Title: omega-Muricholic acid

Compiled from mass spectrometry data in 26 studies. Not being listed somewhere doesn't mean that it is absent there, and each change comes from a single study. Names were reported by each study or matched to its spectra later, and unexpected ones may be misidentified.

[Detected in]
* feces (Mus musculus); 9 studies
* blood serum (Mus musculus); 4 studies
* feces (Homo sapiens); 3 studies
* liver (Mus musculus); 3 studies
* cecal contents (Mus musculus); 3 studies
* blood plasma (Mus musculus); 1 study
* colon contents (Mus musculus); 1 study
* feces (Rattus norvegicus); 1 study
* liver (Rattus norvegicus); 1 study
* ileal contents (Rattus norvegicus); 1 study
* jejunal contents (Sus scrofa); 1 study
* jejunal contents (Sus scrofa with Limosilactobacillus reuteri); 1 study

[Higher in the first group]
* DSS-induced colitis vs normal control, in cecal contents of female C57BL/6N mice: 2-fold (n=6)
* high-fat diet vs normal diet, 3 days, in caecal content of male C57BL/6J mice: 1.8-fold (n=4)
* high-fat diet vs normal diet, 6 days, in caecal content of male C57BL/6J mice: 2.8-fold (n=5)
* high-fat diet vs normal diet, 56 days, in caecal content of male C57BL/6J mice: 3.9-fold (n=5)
* antibiotics vs untreated, both on high-fat diet for 56 days, in caecal content of male C57BL/6J mice: 5.1-fold (n=7)
* NAFLD-inducing high-fat diet vs normal diet, in feces of mice: 3-fold (n=6)
* paeonol 50 mg/kg vs vehicle, both with 3% DSS colitis, in feces of male BALB/c mice: 4.1-fold (n=7)
* paeonol 100 mg/kg vs vehicle, both with 3% DSS colitis, in feces of male BALB/c mice: 9.5-fold (n=8)
* sulfasalazine 500 mg/kg vs vehicle, both with 3% DSS colitis, in feces of male BALB/c mice: 7.1-fold (n=8)
* intermittent fasting vs control, in liver tissue of mice with MAFLD-associated hepatocellular carcinoma: 2.4-fold (n=5)

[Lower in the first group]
* Saccharomyces boulardii vs none, both with acute pancreatitis, in blood serum of C57BL/6 mice with cerulein-induced acute pancreatitis: 44-fold (n=6)
* calorie restriction vs chow diet ad libitum (12 weeks), in cecal contents of male C57BL/6J mice: 1.8-fold (n=6)
* cholestatic jaundice vs healthy, in feces of human infants: 19-fold (n=16)
* cholestatic jaundice vs impaired hepatic function, in feces of human infants: 7.8-fold (n=25)
* 3% DSS colitis (7 days) vs untreated control, in feces of male BALB/c mice: 5.1-fold (n=8)